# Corticosterone

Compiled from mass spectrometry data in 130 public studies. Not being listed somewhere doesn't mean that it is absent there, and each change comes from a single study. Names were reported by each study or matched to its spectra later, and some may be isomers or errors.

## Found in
- blood serum (Mus musculus)	34 studies
- blood serum (Homo sapiens)	14 studies
- liver (Mus musculus)	12 studies
- blood serum (Rattus norvegicus)	12 studies
- blood plasma (Homo sapiens)	10 studies
- blood plasma (Mus musculus)	10 studies
- hippocampus (Mus musculus)	5 studies
- feces (Mus musculus)	4 studies
- blood plasma (Rattus norvegicus)	4 studies
- brain (Mus musculus)	3 studies
- heart (Mus musculus)	3 studies
- gastrocnemius muscle (Mus musculus)	2 studies
- kidney (Mus musculus)	2 studies
- quadriceps muscle (Mus musculus)	2 studies
- skin (Ahaetulla prasina)	1 study
- blood plasma (Bos taurus)	1 study
- blood serum (Capra hircus)	1 study
- blood serum (Felis catus)	1 study
- blood plasma (Gallus gallus)	1 study
- blood plasma (Gallus gallus with Mycoplasma synoviae)	1 study
- patient-derived xenograft tumor (Homo sapiens with Mus musculus)	1 study
- glioblastoma xenograft (Homo sapiens with Mus musculus)	1 study
- cerebrospinal fluid (Homo sapiens)	1 study
- jejunum (Mus musculus)	1 study
- medial prefrontal cortex (Mus musculus)	1 study
- frontal lobe (Mus musculus)	1 study
- colon (Mus musculus)	1 study
- lung (Mus musculus)	1 study
- placenta (Mus musculus)	1 study
- fetal serum (Mus musculus)	1 study
- cerebral cortex (Mus musculus)	1 study
- blood serum (Mus musculus with Babesia microti)	1 study
- blood plasma (Oryctolagus cuniculus)	1 study
- blood serum (Ovis aries)	1 study
- liver (Rattus norvegicus)	1 study
- heart (Sus scrofa)	1 study

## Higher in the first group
- blood plasma of adult Chinchilla rabbits; Nitroproston vs saline vehicle, 4 min after injection: 7.3-fold (n=6)
- blood plasma of adult Chinchilla rabbits; Nitroproston vs saline vehicle, 8 min after injection: 2.9-fold (n=6)
- blood plasma of adult Chinchilla rabbits; Nitroproston vs saline vehicle, 12 min after injection: 17-fold (n=6)
- blood plasma of adult Chinchilla rabbits; Nitroproston vs saline vehicle, 18 min after injection: 18-fold (n=6)
- blood plasma of adult Chinchilla rabbits; Nitroproston vs saline vehicle, 24 min after injection: 29-fold (n=6)
- blood plasma of Chinchilla rabbits; Nitroproston vs saline vehicle, 8 min after i.v. injection: 18-fold (n=6)
- blood plasma of Chinchilla rabbits; Nitroproston vs saline vehicle, 18 min after i.v. injection: 18-fold (n=6)
- blood plasma of Chinchilla rabbits; Nitroproston vs saline vehicle, 24 min after i.v. injection: 13-fold (n=6)
- blood plasma of Chinchilla rabbits; Nitroproston vs saline vehicle, 60 min after i.v. injection: 160-fold (n=6)
- venous blood serum of healthy adult men; natural bodybuilders vs untrained men, at rest: 1.8-fold (n=7)
- human blood serum; traumatic intracerebral hemorrhage vs controls: 3.8-fold (n=10)
- blood serum of LPS-treated mice; high-fat diet vs normal diet, both with LPS: 8.8-fold (n=6)
- serum of male Sprague-Dawley rats; Mongolian Medicine Zhennaoshu Therapy vs untreated, both with nitroglycerin-induced migraine: 2.8-fold (n=6)
- colon tissue of male C57BL/6 mice; DSS-induced colitis vs healthy control: 8.5-fold (n=6)
- hearts of 15-week-old male FVB mice; ErbB2 knock-in plus ERRα knockout vs wild type: 3.4-fold (n=8)
- hearts of 15-week-old male FVB mice; ErbB2 knock-in plus ERRα knockout vs ErbB2 knock-in alone: 2-fold (n=8)
- left kidneys of male C57BL/6J mice; unilateral ureteral obstruction (14 days) vs sham, proximal tubule Insig1 knockout: 2.1-fold (n=5)
- quadriceps muscle of adult male C57BL/6NTac mice; 30 min after i.p. glucose vs fasted, on regular water: 4.4-fold (n=7)
- quadriceps muscle of adult male C57BL/6NTac mice; 60 min after i.p. glucose vs fasted, on regular water: 3.3-fold (n=7)
- striatum of juvenile male Wistar rats; IDPN-induced tic disorder model vs saline control: 2.4-fold (n=5)
- thalamus of juvenile male Wistar rats; IDPN-induced tic disorder model vs saline control: 2.2-fold (n=5)

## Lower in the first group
- blood plasma of adult female C57BL/6 mice; adenine-induced chronic kidney disease (0.2% adenine diet, 6 weeks) vs normal diet: 1.6-fold (n=6)
- serum of C57BL/6 mice; cholecystectomy vs sham operation, 6 weeks after surgery: 7-fold (n=6)
- blood serum of 87-week-old female C57BL/6J mice; 4 h time-restricted feeding (fasted overnight) vs ad libitum feeding (not fasted): 2.1-fold (n=7)
- hippocampus of male C57BL/6J mice; Semen Cuscutae flavonoids 120 mg/kg daily vs saline, both under chronic unpredictable mild stress: 7.7-fold (n=6)
- jejunum of C57BL/6 mice; cholecystectomy vs sham operation (6 weeks after surgery): 3.2-fold (n=8)
- kidney of adult male C57BL/6 mice; unilateral ischemia-reperfusion vs sham surgery (day 10): 2.8-fold (n=4)
- liver of mice; high-fat diet vs control diet (17 weeks), Klb floxed mice: 7.7-fold (n=6)
- medial prefrontal cortex of adult male C57BL/6J mice; sodium butyrate (5 g/L, 1 week) vs untreated, both Scgn knockout: 1.7-fold (n=6)